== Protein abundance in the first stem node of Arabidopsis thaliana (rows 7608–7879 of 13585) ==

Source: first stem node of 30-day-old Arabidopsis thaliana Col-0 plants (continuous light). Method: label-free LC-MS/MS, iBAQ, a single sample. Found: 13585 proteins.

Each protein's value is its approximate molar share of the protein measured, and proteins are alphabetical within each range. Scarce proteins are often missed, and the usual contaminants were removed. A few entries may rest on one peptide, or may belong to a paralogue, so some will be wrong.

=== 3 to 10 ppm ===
Amino acid permease 3 (AAP3) [Q39134]; ABC transporter A family member 1 (ABCA1) [Q84M24]; ABC transporter B family member 24, mitochondrial (ABCB24) [Q9M0G9]; Protein ABIL1 (ABIL1) [Q8S8M5]; Acyl carrier protein 2, chloroplastic (ACP2) [P25701]; Arginine decarboxylase 2 (ADC2) [O23141]; Arogenate dehydratase 3, chloroplastic (ADT3) [Q9ZUY3]; Protein argonaute 5 (AGO5) [Q9SJK3]; AT-hook motif nuclear-localized protein 1 (AHL1) [Q8VYJ2]; Putative ALA-interacting subunit 2 (ALIS2) [Q67YS6]; AMSH-like ubiquitin thioesterase 1 (AMSH1) [Q8VYB5]; Annexin D3 (ANN3) [Q9SE45]; Probable anion transporter 4, chloroplastic (ANTR4) [Q66GI9]; Anaphase-promoting complex subunit 6 (APC6) [B3DNN5]; 5'-adenylylsulfate reductase 2, chloroplastic (APR2) [P92981]; Protein ALTERED PHOSPHATE STARVATION RESPONSE 1 (APSR1) [A0A178VBJ0].
Two-component response regulator ARR1 (ARR1) [Q940D0]; Uncharacterized protein At1g01930 (At1g01930) [AT1G01930]; Pentatricopeptide repeat-containing protein At1g02370, mitochondrial (At1g02370) [Q9FZ24]; (thale cress) hypothetical protein (At1g05060) [AT1G05060]; Thioredoxin-like 1-1, chloroplastic (At1g08570) [O64654]; At1g10990 (At1g10990) [AT1G10990]; Flavin-containing monooxygenase FMO GS-OX-like 1 (At1g12160) [Q9FWW6]; Exportin-1/Importin-beta-like domain-containing protein (At1g12930) [AT1G12930]; GAG1At protein (At1g16000) [AT1G16000]; Serinc-domain containing serine and sphingolipid biosynthesis protein (At1g16180) [AT1G16180]; Galactose oxidase/kelch repeat superfamily protein (At1g18610) [AT1G18610]; At1g19690 (At1g19690) [AT1G19690]; (thale cress) hypothetical protein (At1g21000) [AT1G21000]; Uncharacterized protein At1g27385 (At1g27385) [AT1G27385]; Calcyclin-binding protein (At1g30070) [AT1G30070]; Electron carrier/iron ion-binding protein (At1g32730) [AT1G32730].
O-methyltransferase family protein (At1g33030) [AT1G33030]; Exostosin family protein (At1g34270) [AT1G34270]; Cystathionine beta-synthase (CBS) family protein (At1g47271) [AT1G47271]; Probable protein phosphatase 2C 12 (At1g47380) [Q9FX08]; PHD-type domain-containing protein (At1g50620) [AT1G50620]; Sugar transporter ERD6-like 5 (At1g54730) [Q3ECP7]; AT1G63110 protein (At1g63110) [AT1G63110]; DNL-type domain-containing protein (At1g68730) [AT1G68730]; Probable 3-hydroxyisobutyrate dehydrogenase-like 3, mitochondrial (At1g71180) [Q949M8]; Putative F-box protein At1g77880 (At1g77880) [Q9SH13]; (thale cress) hypothetical protein (At1g80630) [AT1G80630]; At2g16405 (At2g16405) [AT2G16405]; Pentatricopeptide repeat-containing protein At2g17670 (At2g17670) [Q84J71]; At2g19385 (At2g19385) [AT2G19385]; Phospholipase-like protein (PEARLI 4) family protein (At2g20950) [AT2G20950]; At2g21860/F7D8.18 (At2g21860) [AT2G21860].
RING-CH-type domain-containing protein (At2g22120) [AT2G22120]; Leucine-rich repeat (LRR) family protein (At2g26380) [AT2G26380]; At2g27090 (At2g27090) [AT2G27090]; Nuclear speckle splicing regulatory protein 1 N-terminal domain-containing protein (At2g27285) [AT2G27285]; Presenilin-like protein At2g29900 (At2g29900) [Q9SIK7]; DNA topoisomerase 3-beta (At2g32000) [F4ISQ7]; WAT1-related protein At2g37460 (At2g37460) [Q9ZUS1]; 5'-nucleotidase (At2g38680) [AT2G38680]; Uncharacterized protein At2g38790 (At2g38790) [AT2G38790]; tRNA (guanine(26)-N(2))-dimethyltransferase 2 (At3g02320) [Q9SRU7]; Uncharacterized protein (At3g03560) [AT3G03560]; Uncharacterized protein At3g04470 (At3g04470) [AT3G04470]; UMP kinase (At3g10030) [AT3G10030]; Uncharacterized protein At3g12080 (At3g12080) [AT3G12080]; Uncharacterized protein (At3g13910) [AT3G13910]; ARM repeat superfamily protein (At3g17340) [AT3G17340].
Putative WD-repeat protein (At3g21540) [AT3G21540]; Serine aminopeptidase S33 domain-containing protein (At3g23540) [AT3G23540]; Sec20 C-terminal domain-containing protein (At3g24315) [AT3G24315]; AT3g27050/MOJ10_14 (At3g27050) [AT3G27050]; BPL/LPL catalytic domain-containing protein (At3g29010) [AT3G29010]; BTB/POZ domain-containing protein At3g44820 (At3g44820) [Q9FYC8]; USP domain-containing protein (At3g47910) [AT3G47910]; GTP-binding protein At3g49725, chloroplastic (At3g49725) [Q0WTB4]; AP-3 complex subunit sigma (At3g50860) [Q8VZ37]; Uncharacterized protein At3g51620 (At3g51620) [AT3G51620]; AT3G51710; Uncharacterized protein At3g52155, chloroplastic (At3g52155) [Q94BY1]; DNA binding protein (At3g52170) [AT3G52170]; Pre-mRNA-splicing factor (At3g56720) [AT3G56720]; Phosphoglycerate mutase family protein (At3g60415) [AT3G60415]; Uncharacterized protein At3g62080 (At3g62080) [AT3G62080].
(thale cress) hypothetical protein (At3g62450) [AT3G62450]; MEE50 (At4g00231) [AT4G00231]; AT4G00800; AT4g02010/T10M13_2 (At4g02010) [AT4G02010]; Translation initiation factor IF-2, mitochondrial (At4g11160) [AT4G11160]; AT4G14350; AT4G14840; AT4G169907; PPIase cyclophilin-type domain-containing protein (At4g17070) [AT4G17070]; Uncharacterized protein AT4g17900 (At4g17900) [AT4G17900]; Uncharacterized protein AT4g24090 (At4g24090) [AT4G24090]; Putative rRNA methyltransferase (At4g25730) [AT4G25730]; Uncharacterized protein At4g26450 (At4g26450) [P0CB21]; peptidyl-tRNA hydrolase (At4g32900) [AT4G32900]; AT4G40000; AT5G01970.
Ankyrin repeat family protein (At5g04680) [AT5G04680]; Probable leucine-rich repeat receptor-like protein kinase At5g05160 (At5g05160) [Q9FHK7]; AT5G06930; Flavin-containing monooxygenase FMO GS-OX-like 9 (At5g07800) [Q9FF12]; Protein Asterix (At5g07960) [Q9SD88]; At5g08320 (At5g08320) [AT5G08320]; Pentatricopeptide repeat-containing protein At5g09450, mitochondrial (At5g09450) [Q94B59]; (thale cress) hypothetical protein (At5g09960) [AT5G09960]; Uncharacterized protein (At5g12260) [AT5G12260]; Auxin-responsive GH3 family protein (At5g13360) [AT5G13360]; N-alpha-acetyltransferase 60 (At5g16800) [AT5G16800]; Uncharacterized protein (At5g16950) [AT5G16950]; AT5G17270; At5g18940 (At5g18940) [AT5G18940]; Pentatricopeptide repeat-containing protein At5g18950 (At5g18950) [Q8GYM2]; beta-glucosidase (At5g20940) [AT5G20940].
Organic solute transporter ostalpha protein (DUF300) (At5g26740) [AT5G26740]; UDENN domain-containing protein (At5g35560) [AT5G35560]; Eukaryotic translation initiation factor 4C (At5g35680) [AT5G35680]; Alpha/beta-Hydrolases superfamily protein (At5g37710) [AT5G37710]; Calmodulin-binding domain-containing protein (At5g39380) [AT5G39380]; AT5G41120; Rab-GAP TBC domain-containing protein (At5g41940) [AT5G41940]; AT5G42000; 1-aminocyclopropane-1-carboxylate oxidase homolog 9 (At5g43440) [Q9LSW7]; Protein kinase domain-containing protein (At5g44290) [AT5G44290]; exoribonuclease II (At5g48350) [AT5G48350]; Similarity to unknown protein (At5g49390) [AT5G49390]; Uncharacterized protein PAM68-like (At5g52780) [Q9LTD9]; (thale cress) hypothetical protein (At5g55450) [AT5G55450]; Thioredoxin superfamily protein (At5g57230) [AT5G57230]; U4/U6.U5 small nuclear ribonucleoprotein 27kDa protein domain-containing protein (At5g57370) [AT5G57370].
Complex I assembly factor TIMMDC1, mitochondrial (At5g63000) [AT5G63000]; (thale cress) hypothetical protein (At5g64880) [AT5G64880]; LMBR1-like membrane protein (At5g65290) [AT5G65290]; ATG8-interacting protein 1 (ATI1) [O82775]; Chaperone protein dnaJ 10 (ATJ10) [Q8GYX8]; NADPH-dependent diflavin oxidoreductase 1 (ATR3) [Q6NPS8]; BEACH domain-containing protein B (BCHB) [F4I9T0]; Probable glucan endo-1,3-beta-glucosidase BG3 (BG3) [F4J270]; BEL1-like homeodomain protein 9 (BLH9) [Q9LZM8]; GTP-binding protein BRASSINAZOLE INSENSITIVE PALE GREEN 2, chloroplastic (BPG2) [Q8W4I6]; Chromatin structure-remodeling complex protein BSH (BSH) [P93045]; Serine/threonine-protein phosphatase BSL3 (BSL3) [Q9SHS7]; bZIP transcription factor 16 (BZIP16) [Q501B2]; Callose synthase 1 (CALS1) [Q9AUE0]; Callose synthase 7 (CALS7) [Q9SHJ3]; Calmodulin-binding transcription activator 4 (CAMTA4) [Q9FYG2].
Vacuolar cation/proton exchanger 1 (CAX1) [Q39253]; Calcineurin B-like protein 10 (CBL10) [Q7FRS8]; DUF21 domain-containing protein At1g47330 (CBSDUF7) [Q8RY60]; Protein COFACTOR ASSEMBLY OF COMPLEX C SUBUNIT B CCB2, chloroplastic (CCB2) [Q9FJ81]; Cytochrome c-type biogenesis protein CcmE homolog, mitochondrial (CCME) [Q96326]; Cell division control protein 48 homolog D (CDC48D) [Q9SCN8]; CBL-interacting serine/threonine-protein kinase 10 (CIPK10) [Q9C562]; CBL-interacting serine/threonine-protein kinase 9 (CIPK9) [Q9MAM1]; Chaperone protein ClpB4, mitochondrial (CLPB4) [Q8VYJ7]; Protein CLT3, chloroplastic (CLT3) [Q8RWL5]; Probable calcium-binding protein CML26 (CML26) [Q9C9U8]; Probable calcium-binding protein CML36 (CML36) [Q9SS31]; 2-methoxy-6-polyprenyl-1,4-benzoquinol methylase, mitochondrial (COQ5) [Q9LVC8]; Peptidyl-prolyl cis-trans isomerase CYP57 (CYP57) [Q6Q152]; Cytochrome P450 714A2 (CYP714A2) [Q6NKZ8]; Cytochrome P450 71B22 (CYP71B22) [Q9LTM1].
Phospholipase A1-Igamma2, chloroplastic (DALL3) [Q3EBR6]; Protein DA1-related 1 (DAR1) [Q8W4F0]; Protein DETOXIFICATION 44, chloroplastic (DTX44) [Q84K71]; Enoyl-CoA delta isomerase 1, peroxisomal (ECI1) [O04469]; Protein EMBRYO SAC DEVELOPMENT ARREST 30 (EDA30) [F4J2C8]; Protein EARLY FLOWERING 5 (ELF5) [Q9LV14]; Elongator complex protein 5 (ELP5) [F4IQJ2]; Early nodulin-like protein 5 (ENODL5) [Q9LII0]; Protein EARLY STARVATION 1, chloroplastic (ESV1) [F4I9G2]; Protein EXECUTER 2, chloroplastic (EX2) [Q94AT5]; Expansin-B1 (EXPB1) [Q9SKU2]; Putative 1-phosphatidylinositol-3-phosphate 5-kinase FAB1D (FAB1D) [Q9XID0]; sn-2 acyl-lipid omega-3 desaturase (ferredoxin), chloroplastic (FAD7) [P46310]; Fructose-bisphosphate aldolase 7, cytosolic (FBA7) [P22197]; Fibrillin-5, chloroplastic (FBN5) [Q5M755]; Frataxin, mitochondrial (FH) [Q9ZR07].
Formin-like protein 6 (FH6) [Q9FJX6]; Formin-like protein 7 (FH7) [Q9XIE0]; Mitochondrial fission 1 protein B (FIS1B) [Q94CK3]; Galactoside 2-alpha-L-fucosyltransferase (FUT1) [Q9SWH5]; Geranylgeranyl pyrophosphate synthase 9, chloroplastic (GGPPS9) [Q9LUE1]; Glutathione hydrolase 2 (GGT2) [Q680I5]; Indole-3-acetic acid-amido synthetase GH3.15 (GH3.15) [Q8GZ29]; Galactinol synthase 1 (GOLS1) [O22893]; Transcription factor GTE8 (GTE8) [Q9LK27]; General transcription factor IIH subunit 2 (GTF2H2) [Q9ZVN9]; Histone acetyltransferase GCN5 (HAG1) [Q9AR19]; Phosphopantothenoylcysteine decarboxylase (HAL3A) [Q9SWE5]; Protein SCO1 homolog 2, mitochondrial (HCC2) [Q8LAL0]; Histone deacetylase 9 (HDA9) [Q8H0W2]; Heavy metal-associated isoprenylated plant protein 33 (HIPP33) [F4JZL7]; Probable copper-transporting ATPase HMA5 (HMA5) [Q9SH30].
Protein HASTY 1 (HST1) [Q0WP44]; HVA22-like protein a (HVA22A) [Q9S7V4]; HVA22-like protein k (HVA22K) [Q6NLY8]; Transcription factor HY5 (HY5) [O24646]; Interactor of constitutive active ROPs 3 (ICR3) [Q9LSS5]; Transcriptional repressor ILP1 (ILP1) [Q9FNN3]; PHD finger protein ING2 (ING2) [B3H615]; Inositol-pentakisphosphate 2-kinase (IPK1) [Q93YN9]; Protein IQ-DOMAIN 9 (IQD9) [Q0WNP8]; Probable beta-1,4-xylosyltransferase IRX9H (IRX9H) [Q9SXC4]; Calcium-binding protein KIC (KIC) [Q9ZPX9]; Kinesin-like protein KIN-4A (KIN4A) [Q8GS71]; ATP-dependent DNA helicase 2 subunit KU80 (KU80) [Q9FQ09]; Laccase-7 (LAC7) [Q9SR40]; Sphingoid long-chain bases kinase 1 (LCBK1) [Q9LRB0]; Octanoyltransferase LIP2p, chloroplastic (LIP2P) [Q948J9].
LEAF RUST 10 DISEASE-RESISTANCE LOCUS RECEPTOR-LIKE PROTEIN KINASE-like 1.3 (LRK10L-1.3) [Q8VYG0]; Sm-like protein LSM36B (LSM6B) [O22823]; Methionine aminopeptidase 2A (MAP2A) [Q9FV49]; 65-kDa microtubule-associated protein 8 (MAP65-8) [Q9C7G0]; Methyl-CpG-binding domain-containing protein 1 (MBD1) [Q5XEN5]; DNA replication licensing factor MCM5 (MCM5) [O80786]; Mediator of RNA polymerase II transcription subunit 23 (MED23) [F4I4P3]; Mediator of RNA polymerase II transcription subunit 28 (MED28) [Q9LFA5]; Mediator of RNA polymerase II transcription subunit 32 (MED32) [Q84VW5]; Methylesterase 18 (MES18) [Q9LVL9]; Protein MEI2-like 1 (ML1) [Q8W4I9]; Transcription factor MYC2 (MYC2) [Q39204]; NAC domain-containing protein 10 (NAC010) [F4HY61]; NHL8 [AT1G32340]; Protein NRT1/ PTR FAMILY 1.2 (NPF1.2) [Q9M817]; Protein NRT1/ PTR FAMILY 6.3 (NPF6.3) [Q05085].
Nudix hydrolase 25 (NUDT25) [Q9C6Z2]; Protein OBERON 2 (OBE2) [Q9LUB7]; O-fucosyltransferase 29 (OFUT29) [Q8LPF8]; Oxysterol-binding protein-related protein 1C (ORP1C) [Q8L751]; Polyadenylate-binding protein 3 (PABN3) [Q9LX90]; Peroxidase 70 (PER70) [Q9FMI7]; Phytolongin Phyl1.1 (PHYL1.1) [Q9SN26]; Plant intracellular Ras-group-related LRR protein 3 (PIRL3) [Q8W4Q3]; Probable pectinesterase/pectinesterase inhibitor 7 (PME7) [Q9SRX4]; Proline-rich protein 4 (PRP4) [Q9T0I5]; PTAC3 [AT3G04260]; U-box domain-containing protein 44 (PUB44) [Q9LM76]; Leucine-rich repeat receptor-like protein kinase PXC1 (PXC1) [Q9SJQ1]; Ras-related protein RABA2b (RABA2B) [Q9LNW1]; Ras-related protein RABA3 (RABA3) [Q9LNK1]; Ras-related protein RABA5d (RABA5D) [Q9SIP0].
Protein REDUCED CHLOROPLAST COVERAGE 1 (REC1) [F4HS99]; E3 ubiquitin-protein ligase RGLG3 (RGLG3) [Q8RX26]; E3 ubiquitin-protein ligase RGLG5 (RGLG5) [Q8LB88]; DEAD-box ATP-dependent RNA helicase 18 (RH18) [Q9FLB0]; RCC1 domain-containing protein RUG3, mitochondrial (RUG3) [Q9FJG9]; Glycine-rich RNA-binding protein RZ1B (RZ1B) [O22703]; Phosphoinositide phosphatase SAC3 (SAC3) [Q7XZU2]; Phosphoinositide phosphatase SAC5 (SAC5) [Q8RW97]; 1,4-alpha-glucan-branching enzyme 3, chloroplastic/amyloplastic (SBE3) [D2WL32]; Exocyst complex component SEC15A (SEC15A) [Q9LXX6]; Protein SUPPRESSOR OF GENE SILENCING 3 (SGS3) [Q9LDX1]; Serine/threonine-protein kinase 1 (SIK1) [O24527]; F-box protein SKIP22 (SKIP22) [Q9ZUB8]; Paired amphipathic helix protein Sin3-like 3 (SNL3) [O48686]; Protein SPA1-RELATED 2 (SPA2) [Q9T014]; E3 ubiquitin-protein ligase SPL2 (SPL2) [Q9SYH3].
Protein STRUBBELIG-RECEPTOR FAMILY 3 (SRF3) [Q6R2K3]; Protein SEED AND ROOT HAIR PROTECTIVE PROTEIN (SRPP) [O81417]; SUPPRESSOR OF ABI3-5 (SUA) [F4JCU0]; Sugar transporter ERD6-like 2 (SUGTL3) [Q4F7G0]; Syntaxin-81 (SYP81) [P59277]; Transcription initiation factor TFIID subunit 12b (TAF12B) [Q940A7]; Transcription initiation factor IIB-2 (TFIIB2) [Q9SS44]; Receptor-like protein kinase THESEUS 1 (THE1) [Q9LK35]; Ubiquitin-conjugating enzyme E2 32 (UBC32) [Q9LSP7]; Ureide permease 2 (UPS2) [Q9ZQ89]; UDP-galactose/UDP-glucose transporter 3 (UTR3) [Q9M9S6]; Vacuolar protein sorting-associated protein 28 homolog 1 (VPS28-1) [O65421]; Vacuolar protein-sorting-associated protein 37 homolog 2 (VPS37-2) [Q3EBL9]; Probable serine/threonine-protein kinase WNK4 (WNK4) [Q9LVL5]; General transcription and DNA repair factor IIH helicase subunit XPD (XPD) [Q8W4M7]; Dual specificity protein kinase YAK1 homolog (YAK1) [Q8RWH3].